2,8-Quinolinediol

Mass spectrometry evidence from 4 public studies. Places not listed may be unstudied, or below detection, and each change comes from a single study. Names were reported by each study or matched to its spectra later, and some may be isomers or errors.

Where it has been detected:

• feces (Homo sapiens) [2 studies]
• cecal contents (Mus musculus) [1 study]
• cecal content (Rattus norvegicus) [1 study]